Isochenodeoxycholic acid

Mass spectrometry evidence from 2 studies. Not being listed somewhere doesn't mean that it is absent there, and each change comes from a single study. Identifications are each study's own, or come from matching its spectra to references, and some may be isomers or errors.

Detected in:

- blood plasma (Homo sapiens)  1 study
- feces (Mus musculus)  1 study

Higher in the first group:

- NAFLD-inducing high-fat diet vs normal diet, in feces of mice: 3× (n=6)